## TG 22:4_36:2

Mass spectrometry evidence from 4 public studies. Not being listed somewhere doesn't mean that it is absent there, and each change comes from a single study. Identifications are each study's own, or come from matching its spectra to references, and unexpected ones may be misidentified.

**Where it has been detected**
- N/TERT-1 cells (Homo sapiens) [1 study]
- 786-O xenograft tumor (Homo sapiens with Mus musculus) [1 study]
- breast cancer cell lines (Homo sapiens) [1 study]
- EO771 cells (Mus musculus) [1 study]

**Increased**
- mouse EO771 breast cancer cells; palmitoleic acid (5 µM, 2 days) vs DMSO: 4.6× (n=3)